== Metabolites of wild-type mouse cauda epididymal spermatozoa (HILIC LC-MS, negative mode) ==

Spermatozoa were collected from the cauda epididymis of 8-week-old wild-type male mice by letting them swim out into a culture medium containing fetal bovine serum, then extracted with cold methanol/acetonitrile. Small molecules were profiled by HILIC liquid chromatography with negative-mode electrospray mass spectrometry. These mice served as controls in a study of TEX44, a sperm protein that binds carnitine palmitoyltransferase 1B (CPT1B), the enzyme that loads long-chain fatty acids onto carnitine for mitochondrial beta-oxidation.

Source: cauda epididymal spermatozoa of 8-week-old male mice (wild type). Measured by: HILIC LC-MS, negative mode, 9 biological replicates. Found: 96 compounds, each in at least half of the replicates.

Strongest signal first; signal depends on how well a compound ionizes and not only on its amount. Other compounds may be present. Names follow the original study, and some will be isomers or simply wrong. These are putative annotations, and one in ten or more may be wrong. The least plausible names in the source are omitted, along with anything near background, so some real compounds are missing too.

Palmitic acid
Stearic acid
Oleic acid
Docosahexaenoic acid
Arachidonic acid
Linoleic acid
LPC 18:0
PE P-16:0/22:6
Palmitoleic acid
LPE 18:0
Myristic acid
PC O-16:0_22:6
PC P-16:0_22:6
PG 16:0_18:1
LPE 16:0
Taurine
Capric acid
SM 34:1;O2
Inosine
Lauric acid
LPE P-16:0
SM 32:1;O2
PI 40:6
LPE 18:1
Adenine
PE P-18:0/22:6
Caprylic acid
Citric acid
PE 40:8
LPC 18:1
Glycerophosphoric acid
Pentadecanoic acid
PE P-16:0/20:4
LPC 22:6
PC 40:7
Orotic acid
LPC O-16:0
3-Phosphoglyceric acid
FA 20:1
Caproic acid
Glycerophosphoethanolamine
PI 38:6
myo-Inositol
PS 38:5
Pseudouridine
PI 16:0_18:1
Isoleucine
PI 36:4
PE 18:0_18:1
PE O-16:0/20:4
Phenylalanine
Pyruvic acid
PC 18:0_22:6
PA 16:0_18:1
PC P-16:0_20:4
PE 16:0_18:1
LPI 18:0
PI 36:1
Ribose 5-phosphate
Pyroglutamic acid
Glutamine
PS 38:6
Allantoin
LPS 18:0
LPC 20:4
Threonine
PE 16:0_18:2
HexCer 18:1;O2/16:0
Carbamoylaspartic acid
Glutamic acid
Proline
LPE 18:2
Lysine
LPC 16:0
LPA 18:1
PA 16:0_18:2
ADP-ribose
Alanine
Xanthine
PE P-18:0/18:1
Mannose 6-phosphate
NAD+
Methionine sulfoxide
LPI 16
Aspartic acid
Uric acid
LPA 16:0
2-Oxoglutaric acid
Leu-Asn
Carnosine
LPS 18:1
N-Acetylglutamine
IMP
N-Acetylglucosamine 6-phosphate
Pantothenic acid
Deoxycytidine

Free fatty acids lead the list, with palmitic, stearic, oleic and docosahexaenoic acid (22:6) at the top. DHA also appears in several ether-linked and plasmalogen phosphatidylethanolamines and phosphatidylcholines, which fits the polyunsaturated membranes of sperm. Because the cells swam out into serum-containing medium, some medium-derived molecules may be carried into the extract.